## PG 18:1_18:1

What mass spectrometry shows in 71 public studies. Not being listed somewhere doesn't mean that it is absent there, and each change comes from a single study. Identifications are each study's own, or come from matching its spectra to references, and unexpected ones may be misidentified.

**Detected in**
* cultured cells (Candida albicans)	2 studies
* CHO-K1 cells (Cricetulus griseus)	2 studies
* MDA-MB-231 cells (Homo sapiens)	2 studies
* embryonic fibroblasts (Mus musculus)	2 studies
* liver (Mus musculus)	2 studies
* tumor-associated macrophages (Mus musculus)	2 studies
* heart (Mus musculus)	2 studies
* seed (Amaranthus caudatus)	1 study
* seed (Amaranthus cruentus)	1 study
* seed (Amaranthus hypochondriacus)	1 study
* BmN cells (Bombyx mori)	1 study
* seed (Camellia weiningensis)	1 study
* lung (Canis lupus familiaris)	1 study
* lung (Canis lupus familiaris with Toxocara canis)	1 study
* uterus (Capra hircus)	1 study
* CHO-K1 GS cells (Cricetulus griseus)	1 study
* CHO-S cells (Cricetulus griseus)	1 study
* CHO DG44 cells (Cricetulus griseus)	1 study
* CHO-DXB11 cells (Cricetulus griseus)	1 study
* whole adult (Drosophila melanogaster)	1 study
* blood serum (Homo sapiens)	1 study
* HEK293 cells (Homo sapiens)	1 study
* NCI-H2452 cells (Homo sapiens)	1 study
* HEK293T cells (Homo sapiens)	1 study
* iPSC-derived brain organoids (Homo sapiens)	1 study
* colorectal tumor (Homo sapiens)	1 study
* breast cancer xenograft (Homo sapiens with Mus musculus)	1 study
* breast cancer xenograft (Homo sapiens with Mus musculus with Gallus gallus)	1 study
* LIM1215 cells (Homo sapiens)	1 study
* NCI-H460 cells (Homo sapiens)	1 study
* HEC-1-B cells (Homo sapiens)	1 study
* left atrial appendage (Homo sapiens)	1 study
* kidney (Homo sapiens)	1 study
* cortical organoids (Homo sapiens)	1 study
* saliva (Homo sapiens)	1 study
* urine (Homo sapiens)	1 study
* PC-3M cells (Homo sapiens)	1 study
* lung (Homo sapiens)	1 study
* meningioma (Homo sapiens)	1 study
* MCF-7 cells (Homo sapiens)	1 study
* HepG2 cells (Homo sapiens)	1 study
* H9 embryonic stem cells (Homo sapiens)	1 study
* OVCAR-8 cells (Homo sapiens)	1 study
* 786-O cells (Homo sapiens)	1 study
* cultured cells (Komagataella phaffii)	1 study
* larva (Lysiphlebia japonica)	1 study
* pupa (Lysiphlebia japonica)	1 study
* striatum (Mus musculus)	1 study
* EO771 cells (Mus musculus)	1 study
* cancer-associated adipocytes (Mus musculus)	1 study
* group 2 innate lymphoid cells (Mus musculus)	1 study
* medial prefrontal cortex (Mus musculus)	1 study
* BV-2 cells (Mus musculus)	1 study
* skin wound (Mus musculus)	1 study
* colon (Mus musculus)	1 study
* skin (Mus musculus)	1 study
* C2C12 cells (Mus musculus)	1 study
* blood serum (Mus musculus)	1 study
* colorectal tumor (Mus musculus)	1 study
* lung (Mus musculus)	1 study
* embryonic stem cells (Mus musculus)	1 study
* feces (Mus musculus)	1 study
* bone marrow-derived megakaryocytes (Mus musculus)	1 study
* megakaryocytes (Mus musculus)	1 study
* cerebral cortex (Mus musculus)	1 study
* macrophages (Mus musculus)	1 study
* colon contents (Mus musculus)	1 study
* colon contents (Mus musculus with Trichinella spiralis)	1 study
* alveolar macrophages (Mus musculus)	1 study
* skeletal muscle satellite cells (Ovis aries)	1 study
* cultured cells (Pseudomonas aeruginosa)	1 study
* cultured cells (Streptococcus pneumoniae)	1 study
* backfat (Sus scrofa)	1 study
* blubber (Tursiops truncatus)	1 study

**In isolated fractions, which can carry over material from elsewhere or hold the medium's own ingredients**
* flight muscle, mitochondria (Drosophila melanogaster)	1 study
* cultured cells, outer membrane vesicles (Escherichia coli)	1 study
* Huh7 cells, Golgi apparatus (Homo sapiens)	1 study
* PANC-1 cells, culture medium (Homo sapiens)	1 study
* cultured cells, outer membrane vesicles (Lactococcus lactis)	1 study
* cultured cells, culture medium (Microcystis aeruginosa)	1 study
* brain, synaptic junctions (Mus musculus)	1 study
* brain, crude synaptosomal fraction (Rattus norvegicus)	1 study
* brain, synaptosomes (Rattus norvegicus)	1 study
* brain, synaptic junctions (Rattus norvegicus)	1 study

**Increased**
* day 3 vs day 1 of megakaryocyte differentiation, in megakaryocytes differentiated in culture with thrombopoietin from bone marrow cells of C57BL/6J mice: 34-fold (n=3)
* day 7 vs day 1 of megakaryocyte differentiation, in megakaryocytes differentiated in culture with thrombopoietin from bone marrow cells of C57BL/6J mice: 32-fold (n=3)
* chick CAM engraftment vs ex vivo slice culture, day 9, in human primary triple-negative breast cancer patient-derived xenograft tumour tissue: 6.9-fold (n=3)
* day 9 vs day 2 on chick CAM, fresh fragments, in human primary triple-negative breast cancer patient-derived xenograft tumour tissue: 11-fold (n=3)
* Pkm2 knockout (4-hydroxytamoxifen-induced Cre-ER) vs wild type, in immortalized mouse embryonic fibroblasts (Pkm2 floxed, Cre-ER): 2.2-fold (n=4)
* ccRCC tumour vs adjacent normal kidney, in surgically resected human kidney tissue from clear cell renal cell carcinoma patients: 1.9-fold (n=11)
* day 7 thrombopoietin culture vs freshly isolated day 0, in megakaryocytes from bone marrow of C57BL/6J mice: 41-fold (n=3)
* Rhein hydrogel vs vehicle, in biofilm-infected diabetic skin wound tissue of C57BL/6J mice: 1.5-fold (n=3)

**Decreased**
* Trichinella spiralis infection (8 dpi) vs uninfected, in colon contents of male C57BL/6 mice: 6.5-fold (n=6)
* MMD knockout vs non-targeting control, in human OVCAR-8 ovarian carcinoma cells: 1.6-fold (n=3)
* pupae vs 3-day-old larvae, in whole bodies of the parasitoid wasp Lysiphlebia japonica dissected from cotton-melon aphids: 3-fold (n=6)
* cultivar Emerald Tassels vs Coral Fountain, in mature grains of Amaranthus caudatus: 2.2-fold (n=3)